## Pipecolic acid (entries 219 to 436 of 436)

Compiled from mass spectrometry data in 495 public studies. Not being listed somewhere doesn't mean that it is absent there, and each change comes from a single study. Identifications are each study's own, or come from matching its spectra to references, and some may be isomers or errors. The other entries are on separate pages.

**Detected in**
leaf (Oldenlandia corymbosa) | 1 study
root (Oldenlandia corymbosa) | 1 study
stem (Oldenlandia corymbosa) | 1 study
flower (Oldenlandia diffusa) | 1 study
fruit (Oldenlandia diffusa) | 1 study
leaf (Oldenlandia diffusa) | 1 study
root (Oldenlandia diffusa) | 1 study
stem (Oldenlandia diffusa) | 1 study
blood serum (Oreochromis niloticus) | 1 study
blood plasma (Oryctolagus cuniculus) | 1 study
seed (Oryza sativa) | 1 study
rumen fluid (Ovis aries) | 1 study
colonic contents (Ovis aries) | 1 study
rumen contents (Ovis aries) | 1 study
feces (Panthera tigris altaica) | 1 study
rhizome (Paris polyphylla) | 1 study
hepatopancreas (Penaeus vannamei) | 1 study
mycelium (Penicillium italicum) | 1 study
root (Peucedanum praeruptorum) | 1 study
stem (Peucedanum praeruptorum) | 1 study
leaf (Peucedanum praeruptorum) | 1 study
flower (Peucedanum praeruptorum) | 1 study
fruit (Peucedanum praeruptorum) | 1 study
leaf (Piper sarmentosum) | 1 study
flower (Piper sarmentosum) | 1 study
fruit (Piper sarmentosum) | 1 study
root (Piper sarmentosum) | 1 study
stem (Piper sarmentosum) | 1 study
leaf (Pisum sativum) | 1 study
leaf (Populus deltoides) | 1 study
phloem (Populus deltoides) | 1 study
phloem (Populus tremula) | 1 study
cambium (Populus tremula) | 1 study
expanding xylem (Populus tremula) | 1 study
mature xylem (Populus tremula) | 1 study
root (Prunus mume with Prunus persica) | 1 study
root (Prunus mume) | 1 study
cultured cells (Pseudomonas umsongensis) | 1 study
colon (Rattus norvegicus) | 1 study
esophagus (Rattus norvegicus) | 1 study
lung (Rattus norvegicus) | 1 study
kidney (Rattus norvegicus) | 1 study
trigeminal nucleus caudalis (Rattus norvegicus) | 1 study
callus (Rhododendron bailiense) | 1 study
cultured cells (Saccharomyces cerevisiae) | 1 study
flower (Salix songarica) | 1 study
leaf (Salix songarica) | 1 study
intestine (Seriola dumerili) | 1 study
midgut (Sesamia inferens) | 1 study
intestinal contents (Siniperca chuatsi) | 1 study
ovary (Solanum lycopersicum) | 1 study
leaf (Solanum tuberosum with Phytophthora infestans) | 1 study
root (Sorghum bicolor) | 1 study
blood plasma (Sus scrofa) | 1 study
cecal content (Sus scrofa) | 1 study
jejunum (Sus scrofa) | 1 study
heart (Sus scrofa) | 1 study
feces (Taeniopygia guttata) | 1 study
cultured cells (Thalassiosira pseudonana) | 1 study
cultured cells (Thalassiosira sp.) | 1 study
feces (Trachemys scripta elegans) | 1 study
fruiting body (Tremella fuciformis) | 1 study
anther (Triticum aestivum with Fusarium graminearum) | 1 study
leaf (Triticum aestivum) | 1 study
mycelium (Verticillium dahliae) | 1 study
cane (Vitis vinifera) | 1 study
leaf (Withania somnifera) | 1 study
leaf (Zea mays) | 1 study
rhizosphere soil (microbial community) | 1 study
soil (microbial community) | 1 study
grassland soil (microbial community) | 1 study
pasture forage (microbial community) | 1 study
compost (microbial community) | 1 study
soil (microbial community with Glycine max) | 1 study
cultured cells (microbial community) | 1 study
facial skin (microbial community with Mus musculus) | 1 study
rhizosphere soil (microbial community with Zea mays) | 1 study
agricultural soil (microbial community) | 1 study
compost (microbial community with Agaricus bisporus) | 1 study
supragingival dental plaque (microbial community with Homo sapiens) | 1 study
stinky tofu brine (microbial community with Glycine max) | 1 study

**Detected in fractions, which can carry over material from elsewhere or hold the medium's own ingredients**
cultured cells, culture medium (Akkermansia muciniphila) | 1 study
third-stage larva, culture medium (Anisakis pegreffii) | 1 study
cell suspension culture, soluble fraction (Arabidopsis thaliana) | 1 study
leaf surface, surface wash (Arabidopsis thaliana) | 1 study
cultured cells, culture medium (Bacillus subtilis) | 1 study
root exudates (Brassica rapa) | 1 study
flower, culture medium (Dendrobium officinale) | 1 study
cultured cells, culture medium (Enterococcus faecalis) | 1 study
hepatocytes, culture medium (Homo sapiens) | 1 study
cultured cells, culture medium (Klebsiella aerogenes) | 1 study
cultured cells, culture medium (Lacticaseibacillus rhamnosus) | 1 study
cultured cells, culture medium (Lactobacillus crispatus) | 1 study
cultured cells, culture medium (Morganella morganii) | 1 study
MSIE cells, culture medium (Mus musculus) | 1 study
root, root exudates (Musa acuminata) | 1 study
cultured cells, culture medium (Proteus mirabilis) | 1 study
cultured cells, culture medium (Providencia stuartii) | 1 study
root, root exudate (Prunus persica) | 1 study
cultured cells, culture medium (Rhizopus microsporus) | 1 study
cultured cells, culture medium (Staphylococcus aureus) | 1 study
gut microbiome culture, culture medium (microbial community) | 1 study

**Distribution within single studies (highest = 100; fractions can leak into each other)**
Capsicum annuum: placenta 100, seed 96, pericarp 41, calyx 30, down to fruit stalk 19

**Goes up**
anthers of Triticum aestivum plants at flowering; Fusarium graminearum co-culture 24 h vs 0 h: 9.5-fold (n=3)
blood plasma of adult female C57BL/6 mice; adenine-induced chronic kidney disease (0.2% adenine diet, 6 weeks) vs normal diet: 15-fold (n=6)
blood plasma of pregnant Sprague-Dawley rats with mifepristone-induced embryo implantation dysfunction; Jiawei Shoutai pill vs water, both in mifepristone-induced implantation dysfunction: 1.6-fold (n=6)
EDTA blood plasma of adults; transplant recipients at acute GvHD onset vs healthy sibling donors: 2.2-fold (n=12)
blood plasma of Japanese White rabbits; Clonorchis sinensis infection vs PBS mock, at 28 days: 1.8-fold (n=9)
serum of postmenopausal women; estrogen-only hormone therapy vs no hormone use: 1.8-fold (n=332)
serum of postmenopausal women; estrogen plus progestin hormone therapy vs no hormone use: 1.6-fold (n=337)
blood serum of adult female C57BL/6J mice; cecal transfer from exercise-trained vs sedentary donors, both with hindlimb immobilization: 2.7-fold (n=9)
blood serum of Holstein dairy cattle; lactating cows vs heifers, both under normal conditions: 2.2-fold (n=6)
serum of male Sprague-Dawley rats; high humidity (7 days) vs standard humidity: 2.2-fold (n=6)
blood serum of 87-week-old female C57BL/6J mice; calorie restriction in two meals (fasted overnight) vs ad libitum feeding (not fasted): 1.9-fold (n=8)
brain tissue (cortex, hippocampus and thalamus) of male C57BL/6J mice; stroke ipsilateral vs sham, 1 day: 1.6-fold (n=6)
bulbils of field-grown Tiegun yam (Dioscorea polystachya); expansion stage (115 days) vs initiation stage (70 days): 4.4-fold (n=6)
bulbils of field-grown Tiegun yam (Dioscorea polystachya); maturation stage (about 175-180 days) vs expansion stage (115 days): 1.9-fold (n=6)
seedling-derived callus of Rhododendron bailiense; light (14 h light/10 h dark, 40 days) vs continuous darkness: 3.1-fold (n=6)
cecal contents of adult female C57BL/6J mice; cecal transfer from exercise-trained vs sedentary donors, both with hindlimb immobilization: 13-fold (n=9)
cells of Thalassiosira pseudonana CCMP 1335 cultures; 60 PSU vs 35 PSU salinity (24 h): 4.2-fold (n=5)
cells of Phaeodactylum tricornutum CCMP 2561 cultures; 60 PSU vs 35 PSU salinity (24 h): 1.7-fold (n=4)
cells of Phaeodactylum tricornutum CCMP 2561 cultures; 60 PSU vs 35 PSU salinity (96 h): 2.9-fold (n=5)
cells of Skeletonema marinoi RCC 75 cultures; 50 PSU vs 35 PSU salinity (24 h): 2-fold (n=5)
cells of Thalassiosira pseudonana CCMP 1335 cultures; 60 PSU vs 35 PSU salinity (96 h): 7.9-fold (n=4)
feces of male C57BL/6N mice; 1% mucin in drinking water (1 month) vs normal water: 1.5-fold (n=5)
feces of human infants at risk of allergy; 6 months vs baseline (under 16 weeks), vaginally delivered non-allergic infants: 3.3-fold (n=39)
human feces; inflammatory bowel disease vs healthy controls: 1.9-fold (n=43)
gastrocnemius muscle of adult female C57BL/6J mice; cecal transfer from exercise-trained vs sedentary donors, both with hindlimb immobilization: 2.4-fold (n=9)
groats of field-grown oat (Avena sativa) cultivars Balado, Gerald, Mascani and Tardis; 280 vs 0 kg N/ha applied nitrogen, ADAS Rosemaund 2015: 1.6-fold (n=12)
leaves of 5-6-week-old Arabidopsis thaliana plants; ino80 mutant vs wild type, 0 h after inoculation: 1.9-fold (n=6)
leaves of 5-6-week-old Arabidopsis thaliana plants; ino80 mutant vs wild type, 6 h after Botrytis cinerea inoculation: 3.1-fold (n=6)
leaves of Zea mays B73 seedlings; 48 h re-watering vs 96 h PEG-6000 osmotic stress: 3.4-fold (n=3)
leaves of field-grown Vitis vinifera 'Malvasia Fina' vines; esca scorched leaves vs healthy vines: 2.7-fold (n=6)
leaves of field-grown Vitis vinifera 'Malvasia Fina' vines; esca scorched vs chlorotic leaves: 1.9-fold (n=6)
leaves of potato (Solanum tuberosum) plantlets; P. infestans 96 hpi vs before inoculation, susceptible cultivar Favorita: 6.5-fold (n=6)
leaves of 5-week-old Arabidopsis thaliana plants (Col-0 background); P. syringae DC3000 vs mock (72 h), wild type Col-0: 18-fold (n=4)
leaves of 5-week-old Arabidopsis thaliana plants (Col-0 background); P. syringae DC3000 vs mock (24 h), med16 mutant: 4.3-fold (n=4)
leaves of 5-week-old Arabidopsis thaliana plants (Col-0 background); P. syringae DC3000 vs mock (72 h), med16 mutant: 8.7-fold (n=4)
leaves of 5-week-old Arabidopsis thaliana plants (Col-0 background); P. syringae DC3000 vs mock (24 h), med18 mutant: 3.4-fold (n=4); this study has 9 more such comparisons
liver of male ICR mice; tetracycline vs saline: 1.6-fold (n=7)
liver of 90-week-old Rhode Island Red hens; severe hepatic steatosis vs healthy liver: 3.6-fold (n=7)
immortalized mouse small intestinal epithelial (MSIE) cells; 2 mM butyrate (2 days) vs untreated: 1.7-fold (n=4)
ovaries of Solanum lycopersicum cv. Micro-Tom plants; procera mutant vs wild type, unpollinated, 4 days after anthesis: 2.2-fold (n=6)
human PC-3M prostate cancer cells; KMT9α siRNA knockdown vs control siRNA (72 h): 2.4-fold (n=6)
roots of Cucurbita pepo cv. Xinhu 105 seedlings; 200 mM NaCl vs water (1 day): 1.8-fold (n=3)
roots of hydroponically grown peanut (Arachis hypogaea cv. Luhua 14) seedlings; NaCl stress (4 days) vs no salt: 3.5-fold (n=6)
roots of alfalfa (Medicago sativa) seedlings; 7 d drought vs well watered, cultivar Ganon 3: 17-fold (n=6)
roots of alfalfa (Medicago sativa) seedlings; 7 d drought vs well watered, cultivar WL168: 6.7-fold (n=6)
rumen fluid of lactating Holstein cows vs rumen fluid of Holstein growing heifers; lactating cows vs growing heifers, normal period: 7.8-fold (n=6)
mature grains of Amaranthus caudatus; cultivar Emerald Tassels vs Coral Fountain: 1.9-fold (n=3)
shoots of Lotus burttii B303 plants; NaCl up to 150 mM vs no added salt: 35-fold (n=6)
shoots of Lotus corniculatus var. San Gabriel plants; NaCl up to 150 mM vs no added salt: 20-fold (n=6)
shoots of Lotus japonicus MG20 plants; NaCl up to 150 mM vs no added salt: 21-fold (n=6)
shoots of Lotus tenuis var. La Esmeralda plants; NaCl up to 150 mM vs no added salt: 4.7-fold (n=6)
shoots of 28-day-old soil-grown Lotus japonicus Gifu plants; stepwise NaCl to 50 mM vs no salt: 4.7-fold (n=7)
shoots of 28-day-old soil-grown Lotus japonicus Gifu plants; stepwise NaCl to 100 mM vs no salt: 7.3-fold (n=7)
shoots of 28-day-old soil-grown Lotus japonicus Gifu plants; stepwise NaCl to 150 mM vs no salt: 10-fold (n=7)
shoots of 28-day-old soil-grown Lotus japonicus Gifu plants; 25 mM NaCl from germination vs no salt: 3.6-fold (n=6); this study has 2 more such comparisons
shoots of 28-day-old soil-grown Lotus japonicus Gifu plants; gradual acclimation to 50 mM NaCl vs no salt: 2.6-fold (n=7)
shoots of 28-day-old soil-grown Lotus japonicus Gifu plants; gradual acclimation to 100 mM NaCl vs no salt: 3.3-fold (n=7)
shoots of 28-day-old soil-grown Lotus japonicus Gifu plants; gradual acclimation to 150 mM NaCl vs no salt: 2.8-fold (n=7)
shoots of 28-day-old soil-grown Lotus japonicus Gifu plants; 50 mM NaCl from germination vs no salt: 4.2-fold (n=7)
shoots of 28-day-old soil-grown Lotus japonicus Gifu plants; 75 mM NaCl from germination vs no salt: 5.5-fold (n=5)
shoots of soil-grown Lotus japonicus Gifu plants at 28 days; 50 mM NaCl from day 8 vs no salt: 3.9-fold (n=6)
shoots of soil-grown Lotus japonicus Gifu plants at 28 days; NaCl stepwise to 100 mM vs no salt: 4.6-fold (n=6)
shoots of soil-grown Lotus japonicus Gifu plants at 28 days; NaCl stepwise to 150 mM vs no salt: 5.2-fold (n=6)
shoots of soil-grown Lotus japonicus Gifu plants at 28 days; 25 mM NaCl from germination vs no salt: 3-fold (n=5); this study has 2 more such comparisons
Changsha stinky tofu fermentation brine; 15 days vs 0 days of fermentation: 1.8-fold (n=6)
Changsha stinky tofu fermentation brine; 30 days vs 0 days of fermentation: 2.3-fold (n=6)
Changsha stinky tofu fermentation brine; 60 days vs 0 days of fermentation: 1.5-fold (n=6)
excretory-secretory products released into PBS by Anisakis pegreffii third-stage larvae; 19 °C vs 13 °C culture for 24 h: 3.4-fold (n=3)
excretory-secretory products released into PBS by Anisakis pegreffii third-stage larvae; 25 °C vs 13 °C culture for 24 h: 3.1-fold (n=3)
tubers of 'Tiegun' yam (Dioscorea polystachya); 180 vs 90 days after planting: 5-fold (n=6)
tubers of greenhouse-grown diploid potato lines; CE3130 scion vs CE3027 scion, both on CE3027 rootstock: 3.2-fold (n=5)
urine (spot and 24-h) of adults in an inpatient feeding trial; ultra-processed diet vs unprocessed diet (2 weeks each, crossover): 2.1-fold (n=20)
xylem sap of greenhouse-grown Populus × canescens clone INRA 717-1B4 plants; 8.0 mM vs 2.0 mM ammonium: 2.6-fold (n=6)

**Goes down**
human EDTA blood plasma from adults in HLA-identical sibling stem cell transplant pairs; transplant recipients at acute GVHD onset vs healthy sibling donors: 1.9-fold (n=26)
blood serum of mice; control purified diet vs chow, at baseline (0 h): 1.7-fold (n=5)
blood serum of male C57BL/6 mice; high-fat diet (NAFLD) vs standard chow, 12 weeks: 2-fold (n=9)
blood serum of female Sprague-Dawley rats; six-pesticide mixture at ADI (90 days) vs untreated: 3.2-fold (n=10)
human serum; chronic kidney disease vs healthy: 2.3-fold (n=9)
mid-brain segment including basal ganglia of C57BL/6 mice; postnatal day 56 vs postnatal day 21, vehicle-treated: 2.3-fold (n=6)
cecal content of 7-week-old female C57BL/6 mice; Envigo (hyperparasitemia-susceptible) vs Jackson (resistant) vendor mice: 1.6-fold (n=6)
immortalized mouse embryonic fibroblasts (Pkm2 floxed, Cre-ER); Pkm2 knockout (4-hydroxytamoxifen-induced Cre-ER) vs wild type: 2.1-fold (n=4)
feces of adult C57BL/6J mice; DSS-induced colitis vs untreated control: 3.4-fold (n=8)
feces of female C57BL/6J mice; antibiotic treatment vs untreated: 32-fold (n=8)
fruit of cultivated strawberry (Fragaria x ananassa 'Benihoppe'); white vs full red stage, FaCMT3 mutant fruit: 1.7-fold (n=6)
leaves of Peucedanum praeruptorum plants; fruiting vs vegetative stage (leaf): 25-fold (n=3)
youngest fully developed leaves of pea (Pisum sativum cv. Finale) plants grown under phosphate deficiency; 56 days (pod filling) vs 42 days (flowering), uninoculated: 3.8-fold (n=6)
lenses of wild-type C57BL/6J mice; postnatal day 3 vs embryonic day 18: 2.2-fold (n=4)
ovaries of Solanum lycopersicum cv. Micro-Tom plants; pollinated vs unpollinated, 4 days after anthesis, wild type: 2.9-fold (n=6)
roots of 18-day-old Arabidopsis thaliana plants grown on MS medium with 1% sucrose; mto1 mutant vs Col-0 wild type: 2.3-fold (n=16)
roots of Peucedanum praeruptorum plants; fruiting vs vegetative stage (root): 6-fold (n=3)
roots of alfalfa (Medicago sativa) seedlings; 5 d rewatering after drought vs drought, cultivar WL168: 5.5-fold (n=6)
developing grains of field-grown Oryza sativa; 10 vs 7 days after flowering, cultivar 9311: 3.7-fold (n=4)
developing grains of field-grown Oryza sativa; 14 vs 10 days after flowering, cultivar 9311: 1.7-fold (n=4)
developing grains of field-grown Oryza sativa; 10 vs 7 days after flowering, cultivar Nipponbare: 3.4-fold (n=4)
developing grains of field-grown Oryza sativa; 14 vs 10 days after flowering, cultivar Nipponbare: 4.6-fold (n=4); this study has 3 more such comparisons
aerial parts of 18-day-old Arabidopsis thaliana Col-0 seedlings grown on MS agar with 1% sucrose; mto1 mutant vs wild type: 2.3-fold (n=13)
stems of Peucedanum praeruptorum plants; flowering vs vegetative stage (stem): 12-fold (n=3)
stems of Peucedanum praeruptorum plants; fruiting vs vegetative stage (stem): 18-fold (n=3)
Toxoplasma gondii RH tachyzoites grown in human foreskin fibroblasts and harvested on ice; Kelch13/EPS15/PPG1 triple knockdown vs parental TIR1, both 36 h auxin: 2.6-fold (n=3)
tubers of greenhouse-grown diploid potato lines; CE3027 scion vs CE3130 scion, both on CE3130 rootstock: 5.2-fold (n=5)
bodies (thorax and abdomen) of adult male Drosophila melanogaster (w1118CS); high sugar diet (7 days) vs control diet, both refed with glucose: 1.7-fold (n=5)
xylem sap of greenhouse-grown Populus × canescens clone INRA 717-1B4 plants; nitrate vs ammonium, both at 2.0 mM: 2.5-fold (n=6)
xylem sap of greenhouse-grown Populus × canescens clone INRA 717-1B4 plants; nitrate vs ammonium, both at 0.4 mM: 2.3-fold (n=5)
xylem sap of greenhouse-grown Populus × canescens clone INRA 717-1B4 plants; nitrate vs ammonium, both at 8.0 mM: 6.2-fold (n=6)

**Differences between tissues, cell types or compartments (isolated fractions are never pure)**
Oldenlandia corymbosa; flower vs leaf: 1.9-fold higher (n=6)
Oldenlandia diffusa; flower vs leaf: 1.9-fold higher (n=6)
Oldenlandia corymbosa; fruit vs flower: 2.7-fold lower (n=6)
Oldenlandia diffusa; leaf vs root: 3.1-fold lower (n=6)
Capsicum annuum; placenta vs pericarp: 2.2-fold higher (n=3)
Capsicum annuum; seed vs pericarp: 2.3-fold higher (n=3)
Oldenlandia corymbosa; stem vs root: 1.9-fold lower (n=6)
Oldenlandia diffusa; stem vs root: 4-fold lower (n=6)
Ephedra monosperma; stem vs bract, first developmental stage: 5.8-fold lower (n=3)
Ephedra monosperma; stem vs bract, second developmental stage: 4.5-fold lower (n=3)
Ephedra monosperma; stem vs bract, fourth developmental stage: 5.2-fold lower (n=3)